**20-Hydroxyecdysone**

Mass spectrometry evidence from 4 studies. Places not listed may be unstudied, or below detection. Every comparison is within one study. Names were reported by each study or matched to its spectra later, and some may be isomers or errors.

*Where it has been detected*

  salivary gland (Aedes aegypti); 1 study
  seed (Chenopodium album); 1 study
  seed (Chenopodium formosanum); 1 study
  seed (Chenopodium quinoa); 1 study
  feces (Rhinolophus ferrumequinum); 1 study
  larva (Thitarodes xiaojinensis with Ophiocordyceps sinensis); 1 study